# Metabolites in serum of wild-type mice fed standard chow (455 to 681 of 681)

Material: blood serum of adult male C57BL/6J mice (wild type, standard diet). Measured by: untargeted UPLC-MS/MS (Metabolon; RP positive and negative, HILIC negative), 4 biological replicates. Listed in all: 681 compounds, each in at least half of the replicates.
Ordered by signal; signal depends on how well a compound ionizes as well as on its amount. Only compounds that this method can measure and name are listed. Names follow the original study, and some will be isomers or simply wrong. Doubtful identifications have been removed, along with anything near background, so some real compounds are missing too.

* gamma-Glu-Cit; detected in 3 of 4
* CAR 6:0;DC
* PC P-16:0/18:1
* PE 18:0_18:1
* SM 35:1;O2
* Deoxycholic acid
* 3-Hydroxymyristic acid
* Thioproline
* S1P
* Xanthurenic acid
* FA 22:2
* beta-Muricholic acid
* Mevalonic acid
* Pimeloylcarnitine or 3-Methyladipoylcarnitine; detected in 3 of 4
* CAR 18:1;OH
* Homoarginine
* 5-Hydroxyindoleacetic acid
* N-Acetylisoputreanine
* SM 18:2;O2/23:1
* SM 37:1;O2
* 3-Hydroxydodecanoic acid
* Stearoyl ethanolamide
* N-Methylproline
* CAR 6:0;OH
* Indole-3-acetic acid
* Arachidonoylcholine
* Caffeic acid sulfate
* 3-Aminoisobutyric acid
* 2-Methylcitric acid or Homocitric acid
* Phenylpyruvic acid
* N1-Acetylspermidine or N8-Acetylspermidine
* Dihydrouridine
* Cholic acid; detected in 3 of 4
* Taurodeoxycholic acid
* 5-Methyl-2'-deoxycytidine
* Argininic acid
* Chenodeoxycholic acid
* N-Acetylglucosamine 6-phosphate
* DG 16:0_18:1
* gamma-Glu-Phe
* Homocarnosine
* 7alpha-Hydroxy-3-oxo-4-cholestenoic acid
* 3-Amino-2-piperidone
* Phenyllactic acid
* 7-Methylguanine
* Methyl glucopyranoside
* Mevalonolactone; detected in 3 of 4
* Heptadecenamide
* N-Acetylmethionine sulfoxide
* Octadecanedioic acid
* Erythritol
* N-Acetylglucosaminylasparagine; detected in 3 of 4
* TXB2
* Cysteinylglycine disulfide
* LPC P-16:0
* N-Linoleoyltaurine
* 5-Methylcytidine
* DG 16:1_18:2
* Quinic acid
* DG 18:0_18:2
* 2'-O-Methylcytidine
* Glutarylcarnitine
* 3-Indoleglyoxylic acid
* Nicotinamide riboside
* Phenyl glucuronide
* HexCer 18:1;O2/18:0
* DG 16:0_20:4
* 1-Carboxyethylphenylalanine
* PE 18:2_20:4
* 3-Hydroxyoctanoic acid
* Myristamide
* CAR 20:0
* Argininosuccinic acid
* N5-Acetylornithine
* Hexanoylglycine
* S-Adenosylhomocysteine
* Galactosylhydroxylysine
* Docosahexaenoylcholine
* LPA 20:4; detected in 3 of 4
* LPE P-16:0
* CAR 20:2
* Homocitrulline
* Cholest-4-en-3-one
* LPE P-18:1
* CAR 12:1
* beta-Sitosterol
* PE P-18:0/18:1
* Quinolinic acid
* 4-Hydroxycinnamic acid
* Linoleoyl ethanolamide
* N-Acetylvaline
* 4-Ethylcatechol sulfate
* CAR 16:0;OH
* N-Acetyl-3-methylhistidine
* DG 16:1_20:4; detected in 3 of 4
* LPG 18:1
* 1-Carboxyethylvaline
* PE P-16:0/18:2
* 3-(3-Hydroxyphenyl)propionic acid sulfate; detected in 3 of 4
* Hydroxytrimethyllysine
* Dimethylmalonic acid
* Ribitol
* CAR 20:3
* Stearoylcholine
* Methyl phosphate
* Butyrylglycine
* MG 20:5
* N-Oleoyl taurine
* LPI 18:1
* Hydrocinnamic acid
* LPI 16:0
* CAR 24:1; detected in 3 of 4
* CAR 10:0
* FA 22:3
* 2-Aminooctanoic acid
* CAR 4:0;DC
* Tauroursodeoxycholic acid
* LPG 16:0
* Sebacic acid
* 2-Hydroxydecanoic acid
* 4-Methylcatechol sulfate
* 2-Hydroxyoctanoic acid
* LPE P-18:0
* Dihydroorotic acid
* Catechol sulfate
* Oleoylcholine
* Uracil
* 3-Hydroxyhexanoic acid
* ADP-ribose; detected in 3 of 4
* Hexadecanedioic acid
* 1-Methylinosine
* Valeric acid; detected in 3 of 4
* C-Glycosyltryptophan
* CAR 24:0; detected in 3 of 4
* Taurohyodeoxycholic acid
* CAR 22:0
* Octadecenedioic acid
* Tiglylcarnitine
* Sphinganine 1-phosphate
* Glycerophosphoserine
* 4-Pyridoxic acid
* N-Acetylputrescine
* 1-Carboxyethylleucine
* 2-Aminoheptanoic acid
* Corticosterone
* Dihydrocaffeic acid sulfate; detected in 3 of 4
* Kynurenic acid
* Tetradecanedioic acid
* N-Acetylcitrulline
* SM 32:2;O2
* N-Palmitoyltaurine
* Dihydrobiopterin
* Thiamine
* Hydroxyasparagine
* LPA 18:2
* 6-Oxopiperidine-2-carboxylic acid
* gamma-Glu-Trp
* SM 18:1;O2/16:0;O
* Homostachydrine
* SM 18:0;O2/22:0
* Ribulose or Xylulose; detected in 3 of 4
* N2-Acetyllysine
* Taurochenodeoxycholic acid
* 4-Hydroxyhippuric acid; detected in 3 of 4
* Methylguanidine; detected in 3 of 4
* Xanthosine
* CAR 15:0
* LPA 16:0
* CAR 17:0
* N-Formylphenylalanine
* Pyridoxamine
* Gly-Val; detected in 3 of 4
* N2,N2-Dimethylguanosine
* 2,3-Dihydroxy-5-methylthio-4-pentenoic acid; detected in 3 of 4
* Octadecadienedioic acid
* CAR 22:1
* Isobutyrylglycine
* Cer 32:1;O2
* SM 38:3;O2
* Dodecanedioic acid
* N-Acetylcarnosine
* Undecanedioic acid
* Hydantoin-5-propionic acid
* CAR 18:1;DC
* Eicosanedioic acid
* N-Stearoyltaurine
* Propionylglycine
* PE 16:0_16:0
* Thyroxine
* beta-Citrylglutamic acid; detected in 3 of 4
* Succinyladenosine
* O-Sulfotyrosine
* 5-Hydroxyhexanoic acid; detected in 2 of 4
* Suberic acid; detected in 2 of 4
* 6-Phosphogluconic acid; detected in 3 of 4
* 7-Ketodeoxycholic acid; detected in 3 of 4
* 2-Phosphoglyceric acid; detected in 2 of 4
* 1-Carboxyethylisoleucine
* 1-Carboxyethyltyrosine
* N-Acetyl-S-(3-hydroxypropyl)cysteine
* Spermine; detected in 3 of 4
* SM 36:0;O2
* Indoleacetylglycine
* Desaminotyrosine; detected in 3 of 4
* 5-Methyluridine
* HexCer 18:1;O2/23:1 or HexCer 17:1;O2/24:1; detected in 3 of 4
* Methionine sulfone
* FAD
* N-Acetylglucosamine 1-phosphate; detected in 3 of 4
* Biopterin
* Phenylacetyltaurine
* 6-Hydroxyindole sulfate
* Ursodeoxycholic acid; detected in 3 of 4
* Isocaproylglycine; detected in 3 of 4
* Cinnamic acid; detected in 3 of 4
* N6-Carbamoylthreonyladenosine
* p-Coumaric acid sulfate; detected in 2 of 4
* Indole-3-carboxylic acid
* SM 31:1;O2; detected in 2 of 4
* 4-Ethylphenyl sulfate; detected in 3 of 4
* Phenylacetic acid; detected in 3 of 4
* Cinnamoylglycine; detected in 2 of 4
* 3-Methylcytidine; detected in 2 of 4
* Ferulic acid 4-sulfate; detected in 2 of 4
* Nonadecanedioic acid; detected in 2 of 4
* Dihydroferulic acid; detected in 2 of 4
* Indoxyl glucuronide; detected in 2 of 4